## Anionic metabolites in untreated human Lu-139 small cell lung cancer xenografts in NOG mice

Human Lu-139 small cell lung cancer cells, a neuroendocrine carcinoma line, were grown as subcutaneous tumours in immunodeficient NOG mice on a normal diet. The tumours were excised, rinsed and snap-frozen. Their water-soluble anionic metabolites were measured by capillary electrophoresis–mass spectrometry.

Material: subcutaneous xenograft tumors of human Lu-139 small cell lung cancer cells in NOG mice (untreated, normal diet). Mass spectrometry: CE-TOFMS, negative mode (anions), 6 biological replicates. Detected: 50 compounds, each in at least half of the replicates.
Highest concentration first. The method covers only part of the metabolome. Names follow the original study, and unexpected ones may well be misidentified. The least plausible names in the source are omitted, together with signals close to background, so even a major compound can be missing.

| Rank | Name | Found in |
| --- | --- | --- |
| 1 | Lactic acid | 6/6 |
| 2 | N-Acetylaspartic acid | 6/6 |
| 3 | AMP | 6/6 |
| 4 | ADP | 6/6 |
| 5 | ATP | 6/6 |
| 6 | UMP | 6/6 |
| 7 | Malic acid | 6/6 |
| 8 | UDP | 6/6 |
| 9 | Citric acid | 6/6 |
| 10 | Succinic acid | 6/6 |
| 11 | GDP | 6/6 |
| 12 | Glycerol 3-phosphate | 6/6 |
| 13 | UTP | 6/6 |
| 14 | GMP | 6/6 |
| 15 | 3-Hydroxybutyric acid | 6/6 |
| 16 | GTP | 6/6 |
| 17 | CDP | 6/6 |
| 18 | Pantothenic acid | 6/6 |
| 19 | CMP | 6/6 |
| 20 | UDP-glucuronic acid | 6/6 |
| 21 | CTP | 6/6 |
| 22 | Fructose 1,6-bisphosphate | 6/6 |
| 23 | IMP | 6/6 |
| 24 | Fumaric acid | 6/6 |
| 25 | Sedoheptulose 7-phosphate | 6/6 |
| 26 | Pyroglutamic acid | 6/6 |
| 27 | Adenylosuccinic acid | 6/6 |
| 28 | Ribulose 5-phosphate | 6/6 |
| 29 | Glycolic acid | 3/6 |
| 30 | 3-Phosphoglyceric acid | 6/6 |
| 31 | Glucose 6-phosphate | 6/6 |
| 32 | NADP+ | 6/6 |
| 33 | Glucose 1-phosphate | 6/6 |
| 34 | 2,3-Bisphosphoglyceric acid | 5/6 |
| 35 | Coenzyme A | 6/6 |
| 36 | Carbamoylaspartic acid | 6/6 |
| 37 | 2-Oxoglutaric acid | 3/6 |
| 38 | Isocitric acid | 6/6 |
| 39 | N-Acetylglucosamine 1-phosphate | 6/6 |
| 40 | 2-Hydroxyglutaric acid | 6/6 |
| 41 | NADPH | 6/6 |
| 42 | NADH | 5/6 |
| 43 | 6-Phosphogluconic acid | 6/6 |
| 44 | 3-Methyl-2-oxobutanoic acid | 5/6 |
| 45 | FAD | 4/6 |
| 46 | 2-Hydroxybutyric acid | 6/6 |
| 47 | N-Acetylglucosamine 6-phosphate | 6/6 |
| 48 | Fructose 6-phosphate | 6/6 |
| 49 | PRPP | 6/6 |
| 50 | Dihydroxyacetone phosphate | 3/6 |

Lactic acid leads the list, followed by N-acetylaspartic acid and the adenine nucleotides AMP, ADP and ATP, with TCA-cycle acids, uridine and guanine nucleotides, and sugar phosphates further down. A xenograft includes mouse stroma and blood, so some metabolites, such as 2,3-bisphosphoglyceric acid from red cells, partly reflect host material.